Title: Serum metabolites across wheat germ extract doses in female mice (positive-mode LC-MS)

Female C57BL/6 mice were fed diets containing 0, 50, 100 or 150 g/kg of a spermidine-rich wheat germ extract for 12 weeks. Their serum was then profiled by untargeted LC-MS in positive ion mode. The extract adds spermidine, a polyamine involved in autophagy and cell growth, along with other wheat germ components.

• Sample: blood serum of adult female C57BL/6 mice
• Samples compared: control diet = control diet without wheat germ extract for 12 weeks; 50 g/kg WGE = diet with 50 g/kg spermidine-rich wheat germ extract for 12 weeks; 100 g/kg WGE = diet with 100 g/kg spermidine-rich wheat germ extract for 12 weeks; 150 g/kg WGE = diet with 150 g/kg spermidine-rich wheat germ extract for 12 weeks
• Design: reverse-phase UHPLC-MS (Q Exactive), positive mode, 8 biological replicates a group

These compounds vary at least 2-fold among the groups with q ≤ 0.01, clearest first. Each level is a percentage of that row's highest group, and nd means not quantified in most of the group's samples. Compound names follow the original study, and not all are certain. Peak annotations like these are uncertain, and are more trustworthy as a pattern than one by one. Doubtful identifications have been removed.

molecule	control diet	50 g/kg WGE	100 g/kg WGE	150 g/kg WGE
Ergothioneine	11	58	82	100
N8-Acetylspermidine	55	48	73	100
Corticosterone	74	41	79	100
CAR 10:0	78	44	55	100
CAR 8:0	66	48	63	100

Ergothioneine climbs steadily with extract dose. It is made only by fungi and some bacteria, so in mice it must come from the diet. N8-acetylspermidine, a breakdown product of spermidine, peaks at the highest dose, whereas corticosterone and the medium-chain acylcarnitines do not follow the dose in order.